**Small metabolites in human red blood cells compared with plasma after an overnight fast**

Venous blood was drawn from healthy young volunteers about 10 hours into a fast. Part of each sample was separated by low-speed centrifugation into plasma and red blood cells, and each fraction was quenched in cold methanol. Polar metabolites were then measured by hydrophilic interaction liquid chromatography–mass spectrometry in positive ion mode. Mature red blood cells lack nuclei and mitochondria but keep an active cytosolic metabolism, so they hold some small molecules at levels quite different from the surrounding plasma.

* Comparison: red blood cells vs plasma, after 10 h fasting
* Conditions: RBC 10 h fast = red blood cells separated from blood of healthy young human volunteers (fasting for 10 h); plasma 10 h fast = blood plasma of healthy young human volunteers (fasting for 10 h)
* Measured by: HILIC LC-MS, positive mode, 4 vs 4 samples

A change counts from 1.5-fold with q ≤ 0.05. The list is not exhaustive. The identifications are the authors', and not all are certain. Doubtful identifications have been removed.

Of 36 compounds compared, 10 were higher and 2 lower in “RBC 10 h fast” than in “plasma 10 h fast”.

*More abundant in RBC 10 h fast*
metabolite,fold_change,q
S-Adenosylhomocysteine,52-fold,1e-06
Carnosine,19-fold,0.0008
S-Adenosylmethionine,11-fold,0.0002
Hypaphorine,10-fold,0.003
Hercynine,9.9-fold,0.0007
N-Acetylglucosamine,7.8-fold,0.0002
N-Acetylcarnosine,6.5-fold,0.0004
CAR 3:0,6.2-fold,0.0002
3-Carboxypropyl trimethylammonium,5-fold,0.0002
Trimethyllysine,3.6-fold,0.003

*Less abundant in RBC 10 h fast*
compound,fold_change,q
N-Acetylarginine,3.2-fold,0.004
Kynurenine,2.3-fold,0.02

The compounds higher in red cells include the methionine-cycle intermediates S-adenosylmethionine and S-adenosylhomocysteine, the histidine dipeptide carnosine and its N-acetyl form, and hercynine, a precursor of the antioxidant ergothioneine. Kynurenine and N-acetylarginine were higher in plasma. Plasma and cells were separated over 15 minutes at room temperature, so some labile compounds may have shifted between or within the fractions before quenching.